Title: TG 60:14

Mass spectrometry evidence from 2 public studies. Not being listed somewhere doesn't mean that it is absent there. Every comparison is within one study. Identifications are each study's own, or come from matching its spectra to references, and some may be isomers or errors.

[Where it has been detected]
- kidney marrow (Danio rerio) [1 study]
- ovary (Mytilus edulis) [1 study]
- testis (Mytilus edulis) [1 study]